# Metabolites in rat INS-1 beta-cells given 10 mM tryptophan for 24 hours, compared with standard medium

INS-1 is an insulin-secreting cell line derived from a rat insulinoma and is widely used as a model of pancreatic beta-cells. The cells were grown in RPMI-1640 medium with 11.1 mM glucose. For 24 hours they were then kept either in that medium or in medium with tryptophan raised to 10 mM, a concentration far above what RPMI normally supplies. Tryptophan is an essential aromatic amino acid, and besides building proteins it feeds the kynurenine, serotonin and indole pathways.

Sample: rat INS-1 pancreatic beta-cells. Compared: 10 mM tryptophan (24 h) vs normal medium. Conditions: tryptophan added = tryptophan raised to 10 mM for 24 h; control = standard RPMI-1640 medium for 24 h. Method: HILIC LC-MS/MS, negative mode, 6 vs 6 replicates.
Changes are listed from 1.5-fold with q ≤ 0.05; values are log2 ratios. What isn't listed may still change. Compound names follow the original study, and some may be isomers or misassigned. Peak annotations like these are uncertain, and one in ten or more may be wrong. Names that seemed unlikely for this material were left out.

Of 92 compounds compared, 1 was higher and none lower in “tryptophan added” than in “control”.

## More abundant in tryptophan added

| Metabolite | Log2 ratio |
| --- | --- |
| Tryptophan | +8.8 |

Tryptophan, the amino acid that was added, rises several hundred-fold. That fits the supplement being many times the tryptophan in standard medium. Some of the signal may come from medium left on the cells rather than from inside them, since the extraction method does not say the cells were washed.